# Leaf essential oil of Piper betle 'melayu' versus 'india' variant

Malaysian growers distinguish a 'melayu' and an 'india' form of betel (Piper betle), which are said to differ in pungency. Leaf essential oils from plants of each variant were obtained by hydrodistillation and compared by GC-MS. Phenylpropenes and their acetate esters are thought to give betel leaves their pungent taste.

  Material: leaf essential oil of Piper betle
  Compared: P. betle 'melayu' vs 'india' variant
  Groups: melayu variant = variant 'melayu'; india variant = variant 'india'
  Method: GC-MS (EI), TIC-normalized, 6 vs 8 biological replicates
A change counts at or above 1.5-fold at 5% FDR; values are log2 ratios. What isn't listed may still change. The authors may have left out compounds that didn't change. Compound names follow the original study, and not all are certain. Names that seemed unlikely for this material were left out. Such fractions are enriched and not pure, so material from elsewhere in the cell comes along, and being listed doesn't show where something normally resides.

Of 8 compounds compared, 2 were higher and 4 lower in “melayu variant” than in “india variant”.

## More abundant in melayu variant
  (E)-Anethole: +8.9, q=4e-13
  Chavicol acetate: +6.5, q=3e-07

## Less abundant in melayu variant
  alpha-Terpineol: -6.8, q=3e-07
  beta-Elemene: -5.5, q=2e-05
  Bicyclogermacrene: -5.0, q=0.0009
  trans-beta-Ocimene: -2.2, q=0.04

Chavicol acetate and (E)-anethole, both phenylpropenes, are far higher in 'melayu', whereas the terpenoids alpha-terpineol, beta-elemene and bicyclogermacrene are higher in 'india'. The 'india' plants came from one district and most 'melayu' plants from another, so locality and growing conditions coincide with variant.